Title: Cer 42:3;O2

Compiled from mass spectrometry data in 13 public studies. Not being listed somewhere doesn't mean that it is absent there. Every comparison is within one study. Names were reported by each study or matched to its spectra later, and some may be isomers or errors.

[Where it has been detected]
- blood plasma (Homo sapiens)	4 studies
- blood serum (Mus musculus)	2 studies
- breast milk (Homo sapiens)	1 study
- feces (Homo sapiens)	1 study
- esophageal squamous cell carcinoma cells (Homo sapiens)	1 study
- tear fluid (Mus musculus)	1 study
- epididymal white adipose tissue (Mus musculus)	1 study
- liver (Mus musculus)	1 study
- skeletal muscle (Mus musculus)	1 study
- visceral white adipose tissue (Mus musculus)	1 study
- embryonic stem cells (Mus musculus)	1 study
- blood serum (Rattus norvegicus)	1 study
- heart (Sus scrofa)	1 study